## Volatile compounds in the headspace of rabbit longissimus dorsi muscle (SPME GC-MS)

Longissimus dorsi muscle was taken from 70-day-old meat rabbits of two breeds, Shuxing No.1 and Yila, including both males and females raised under the same conditions. Volatile compounds were trapped from the headspace of warmed, salted tissue on a solid-phase microextraction fibre and identified by gas chromatography with electron-impact mass spectrometry against reference standards. Such volatiles contribute to the aroma and flavour of meat.

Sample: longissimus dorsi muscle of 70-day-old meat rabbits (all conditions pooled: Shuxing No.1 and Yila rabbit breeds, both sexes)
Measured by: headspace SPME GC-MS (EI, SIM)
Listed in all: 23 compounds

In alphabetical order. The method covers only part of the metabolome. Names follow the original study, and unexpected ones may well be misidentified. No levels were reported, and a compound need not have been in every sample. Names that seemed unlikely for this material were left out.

(E)-2-Decenal
1-Heptanol
1-Hexanol
1-Octanol
1-Octen-3-ol
1-Pentanol
2,4-Decadienal
2-Nonenal
2-Undecenal
3-Octen-2-one
Acetic acid
Butyric acid
Dimethyl disulfide
Dodecanal
Heptanal
Heptanoic acid
Lactic acid
Methional
Nonanal
Octanal
Phenylacetaldehyde
Tetradecanal
Undecanal

Most of the names are straight-chain aldehydes, unsaturated aldehydes and C5–C8 alcohols, including 1-octen-3-ol and 2,4-decadienal, which are typical products of fatty acid oxidation. Methional and phenylacetaldehyde are Strecker aldehydes derived from methionine and phenylalanine, and dimethyl disulfide is a sulfur volatile. Short-chain acids such as acetic and butyric acid are also listed.